Title: Adenylyl(3'-5')cytidine

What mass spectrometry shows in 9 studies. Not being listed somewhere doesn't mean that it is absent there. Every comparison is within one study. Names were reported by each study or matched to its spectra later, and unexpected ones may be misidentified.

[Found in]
- feces (Homo sapiens)  1 study
- patient-derived xenograft tumor (Homo sapiens with Mus musculus)  1 study
- breast tumor (Homo sapiens)  1 study
- MSIE cells (Mus musculus)  1 study
- cecal contents (Mus musculus)  1 study
- prostate (Mus musculus)  1 study
- placenta (Mus musculus)  1 study
- fetal serum (Mus musculus)  1 study
- brain (Mus musculus)  1 study
- liver (Mus musculus)  1 study
- feces (Mus musculus)  1 study
- cecal content (Rattus norvegicus)  1 study

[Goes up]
- dorsolateral prostate lobes of 24-week-old FVB mice | Hi-MYC vs wild type, both on high-fat diet | 1.6× (n=6)

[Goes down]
- feces of female C57BL/6J mice | antibiotic treatment vs untreated | quantified only in control (n=8)